**Metabolites in blood serum of human organ donors by negative-mode LC-MS**

Blood serum was collected from deceased multi-organ donors with normal glucose tolerance, pre-diabetes or type 2 diabetes and profiled by reversed-phase liquid chromatography-mass spectrometry in negative ion mode. Donors had been in intensive care before organ retrieval, so acute illness, stress and medication may influence their metabolism. Lysophosphatidylcholines (LPCs) are single-chain phospholipids produced largely by phospholipase and LCAT activity and carried in plasma bound to albumin and lipoproteins.

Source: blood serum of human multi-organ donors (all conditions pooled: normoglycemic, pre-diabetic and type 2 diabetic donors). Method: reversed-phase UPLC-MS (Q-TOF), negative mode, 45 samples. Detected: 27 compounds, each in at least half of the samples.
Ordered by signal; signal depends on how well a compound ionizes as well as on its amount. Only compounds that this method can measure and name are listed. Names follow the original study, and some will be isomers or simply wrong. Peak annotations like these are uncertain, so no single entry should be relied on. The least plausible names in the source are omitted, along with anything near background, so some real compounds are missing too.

- LPC 16:0
- Uric acid
- LPC 18:2
- LPC 18:1
- LPC 20:4
- LPC 18:0
- LPC O-16:0
- LPC 17:0
- LPC 22:6
- Dehydroepiandrosterone sulfate
- Phenylalanine
- LPC 20:5
- LPC 16:1
- Ketoleucine
- Docosahexaenoic acid
- Indoxyl sulfate
- Elaidic acid
- LPC 22:5
- S1P
- 2-Hydroxypalmitic acid
- Linoleic acid
- LPE 18:1
- LPC 14:0
- Hippuric acid
- alpha-Linolenic acid
- Palmitic acid
- Stearic acid

Lysophosphatidylcholines dominate the list, led by LPC 16:0 followed by the 18:2 and 18:1 species, with an ether-linked LPC O-16:0 also detected. Uric acid ranks high, as does the adrenal steroid dehydroepiandrosterone sulfate, and gut-microbial co-metabolites such as indoxyl sulfate and hippuric acid are also present. The 45 samples come from 43 donors, so a few donors contribute more than one sample.